# Traumatic acid

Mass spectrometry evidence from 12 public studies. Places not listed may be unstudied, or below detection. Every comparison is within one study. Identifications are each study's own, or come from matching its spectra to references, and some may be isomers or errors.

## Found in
- whole plant (Arabidopsis thaliana)  1 study
- leaf (Arabidopsis thaliana)  1 study
- leaf (Arabidopsis thaliana with Pseudomonas syringae)  1 study
- leaf (Avena sativa)  1 study
- feces (Bos taurus)  1 study
- placenta (Capsicum annuum)  1 study
- calyx (Capsicum annuum)  1 study
- fruit stalk (Capsicum annuum)  1 study
- pistil (Clematis)  1 study
- leaf (Lathyrus pratensis)  1 study
- leaf (Lotus corniculatus)  1 study
- pod (Phaseolus vulgaris)  1 study
- leaf (Populus deltoides)  1 study
- phloem (Populus deltoides)  1 study
- shoot (Secale cereale)  1 study
- anther (Triticum aestivum with Fusarium graminearum)  1 study

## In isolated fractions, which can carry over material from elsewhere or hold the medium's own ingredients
- leaf, nanovesicles (Eruca vesicaria subsp. sativa)  1 study

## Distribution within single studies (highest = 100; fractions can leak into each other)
- Capsicum annuum: placenta 100, calyx 9, fruit stalk 7, pericarp 4, down to seed 1

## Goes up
- stem phloem of Populus deltoides 'Shalinyang' poplar trees | Asian longhorned beetle adult feeding (48 h) vs no beetles | 4.4-fold (n=3)

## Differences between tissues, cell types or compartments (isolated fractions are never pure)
- Capsicum annuum | calyx vs pericarp | 2.2-fold higher (n=3)
- Lotus corniculatus | leaf vs fine root | 4.2-fold higher (n=22)
- Populus deltoides | phloem vs leaf, untreated trees | 11-fold lower (n=3)
- Capsicum annuum | placenta vs pericarp | 27-fold higher (n=3)
- Capsicum annuum | seed vs pericarp | 4.7-fold lower (n=3)